# Semen Cuscutae flavonoids and the hippocampal metabolome of chronically stressed mice in positive-mode LC-MS

Male C57BL/6J mice underwent four weeks of chronic unpredictable mild stress. Each day they received orally either saline or 120 mg/kg of a flavonoid-rich fraction from Cuscuta chinensis seeds, a traditional Chinese medicine reported to have antidepressant effects. Hippocampi were profiled by untargeted LC-MS in positive ion mode.

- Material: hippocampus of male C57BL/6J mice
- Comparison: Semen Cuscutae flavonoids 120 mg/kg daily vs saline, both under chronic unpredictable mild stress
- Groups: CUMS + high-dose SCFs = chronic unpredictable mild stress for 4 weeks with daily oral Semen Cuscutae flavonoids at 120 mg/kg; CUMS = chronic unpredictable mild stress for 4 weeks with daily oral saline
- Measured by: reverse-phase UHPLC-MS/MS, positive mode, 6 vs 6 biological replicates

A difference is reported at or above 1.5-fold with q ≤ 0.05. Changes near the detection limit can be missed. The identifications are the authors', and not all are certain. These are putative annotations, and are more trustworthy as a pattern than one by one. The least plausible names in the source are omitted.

Of 109 compounds tested, 7 were higher and 6 lower in “CUMS + high-dose SCFs” than in “CUMS”.

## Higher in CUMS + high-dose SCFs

| metabolite | factor | replicates agreeing |
| --- | --- | --- |
| Ergothioneine | 3.4x | 6/6 |
| Methionine | 2.3x | 6/6 |
| CAR 2:0 | 1.8x | 6/6 |
| SDMA | 1.7x | 6/6 |
| CAR 3:0 | 1.7x | 6/6 |
| 4-Guanidinobutanoic acid | 1.6x | 6/6 |
| N-Monomethylarginine | 1.5x | 6/6 |

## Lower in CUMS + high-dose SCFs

| molecule | factor | replicates agreeing |
| --- | --- | --- |
| Corticosterone | 7.7x | 6/6 |
| CAR 18:2 | 2.1x | 6/6 |
| 1-Methylhistidine | 2.1x | 6/6 |
| Kynurenine | 2x | 6/6 |
| CAR 18:0 | 1.9x | 6/6 |
| gamma-Glu-Glu | 1.6x | 6/6 |

Corticosterone, the main glucocorticoid of rodents, falls nearly eightfold with treatment. Long-chain acylcarnitines (18:0, 18:2) are lower, while acetyl- and propionylcarnitine are higher. Ergothioneine, which mammals obtain only from food, rises more than threefold; the study reports that treated mice ate more, which may contribute.